## Citronellol

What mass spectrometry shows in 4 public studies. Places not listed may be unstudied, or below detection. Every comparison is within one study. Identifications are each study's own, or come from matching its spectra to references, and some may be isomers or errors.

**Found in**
berry (Vitis vinifera); 2 studies
fruit peel (Citrus); 1 study
wine (Vitis vinifera with Saccharomyces cerevisiae); 1 study

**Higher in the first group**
EL36 vs EL35 berries, cultivar Zaomeiguixiang — berry juice of Vitis vinifera table grapes (free and glycoside-bound terpenes combined) — 4× (n=3)
EL38 (ripe) vs EL35 berries, cultivar Zaomeiguixiang — berry juice of Vitis vinifera table grapes (free and glycoside-bound terpenes combined) — 4× (n=3)
cultivar Xiangfei vs Italia, ripe berries (EL38) — berry juice of Vitis vinifera table grapes (free and glycoside-bound terpenes combined) — 6.4× (n=3)
cultivar Zaomeiguixiang vs Italia, ripe berries (EL38) — berry juice of Vitis vinifera table grapes (free and glycoside-bound terpenes combined) — 26× (n=3)